# TG 18:2_33:0

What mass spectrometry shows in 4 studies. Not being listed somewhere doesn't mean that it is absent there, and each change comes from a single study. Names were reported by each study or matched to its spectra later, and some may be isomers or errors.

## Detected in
* blood serum (Homo sapiens) [1 study]
* blood plasma (Homo sapiens) [1 study]
* breast cancer cell lines (Homo sapiens) [1 study]
* EO771 cells (Mus musculus) [1 study]

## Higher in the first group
* 6 months after COVID-19 hospitalization vs healthy controls, in EDTA blood plasma of adults: 1.6× (n=28)